**Serum metabolites of young broiler chickens on a basal diet (HILIC LC-MS, negative ion mode)**

Blood serum was taken from the wing vein of male white-feathered broilers (a Cobb × Hy-Line Brown cross) after three weeks on a commercial basal diet. These birds were the control group in a trial testing wet-fermented brewer's spent grains as a feed ingredient, and they were fasted for 12 hours before sampling. Small polar and acidic molecules were profiled by hydrophilic-interaction chromatography with negative-mode electrospray mass spectrometry.

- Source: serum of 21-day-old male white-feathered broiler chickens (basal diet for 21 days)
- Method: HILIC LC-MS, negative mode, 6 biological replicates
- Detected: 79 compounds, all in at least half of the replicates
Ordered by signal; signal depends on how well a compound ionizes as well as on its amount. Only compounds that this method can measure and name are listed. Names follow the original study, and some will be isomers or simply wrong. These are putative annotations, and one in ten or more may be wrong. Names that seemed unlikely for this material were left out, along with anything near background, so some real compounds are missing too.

| rank | compound |
| --- | --- |
| 1 | Lactic acid |
| 2 | Oleic acid |
| 3 | Linoleic acid |
| 4 | Palmitic acid |
| 5 | Taurochenodeoxycholic acid |
| 6 | Pyruvic acid |
| 7 | Arachidonic acid |
| 8 | Xanthine |
| 9 | Taurine |
| 10 | Pyroglutamic acid |
| 11 | Stearic acid |
| 12 | 3-Hydroxybutyric acid |
| 13 | 3-Methyl-2-oxovaleric acid |
| 14 | Uridine |
| 15 | Palmitoleic acid |
| 16 | Glucose |
| 17 | FA 22:6 |
| 18 | Taurocholic acid |
| 19 | Thymidine |
| 20 | Allantoin |
| 21 | alpha-Linolenic acid |
| 22 | Uracil |
| 23 | Hydroxyisocaproic acid |
| 24 | Indoxyl sulfate |
| 25 | 3-Methyl-2-oxobutanoic acid |
| 26 | Myristic acid |
| 27 | FA 20:2 |
| 28 | Threonic acid |
| 29 | FA 20:1 |
| 30 | myo-Inositol |
| 31 | Hydroxyphenyllactic acid |
| 32 | EPA |
| 33 | PE 16:0_18:2 |
| 34 | Phenyllactic acid |
| 35 | Pantothenic acid |
| 36 | 6-Oxopiperidine-2-carboxylic acid |
| 37 | Phenol sulfate |
| 38 | Malic acid |
| 39 | Benzoic acid |
| 40 | 3-Hydroxy-3-methylglutaric acid |
| 41 | Deoxyuridine |
| 42 | Glutamic acid |
| 43 | Pseudouridine |
| 44 | cis-Aconitic acid |
| 45 | 2-Oxobutanoic acid |
| 46 | Uric acid |
| 47 | p-Cresol sulfate |
| 48 | Succinic acid |
| 49 | 3-Hydroxyisovaleric acid |
| 50 | Arachidic acid |
| 51 | Indolelactic acid |
| 52 | Gluconic acid |
| 53 | 4-Hydroxybenzoic acid |
| 54 | Heptadecanoic acid |
| 55 | Glyceric acid |
| 56 | Fumaric acid |
| 57 | Hydrocinnamic acid |
| 58 | Glycolic acid |
| 59 | Caprylic acid |
| 60 | Caproic acid |
| 61 | 4-Hydroxyphenylpyruvic acid |
| 62 | 2-Aminobutyric acid |
| 63 | Citric acid |
| 64 | Acetylglycine |
| 65 | 4-Hydroxycinnamic acid |
| 66 | Indole-3-acetic acid |
| 67 | 4-Hydroxyphenylacetic acid |
| 68 | Methylmalonic acid |
| 69 | Phenylacetic acid |
| 70 | N-Acetylalanine |
| 71 | Glucuronic acid |
| 72 | Hippuric acid |
| 73 | Glutaric acid |
| 74 | Histidine |
| 75 | GABA |
| 76 | Dihydrouracil |
| 77 | Chenodeoxycholic acid |
| 78 | Citrulline |
| 79 | 2-Aminoadipic acid |

Lactic acid gives the strongest signal, followed by free long-chain fatty acids such as oleic, linoleic, palmitic and arachidonic acids. Among bile acids, the taurine conjugates taurochenodeoxycholic and taurocholic acid are far stronger than unconjugated chenodeoxycholic acid, which fits birds conjugating bile acids mainly with taurine. Gut microbial products such as indoxyl sulfate, phenol sulfate and p-cresol sulfate are also detected.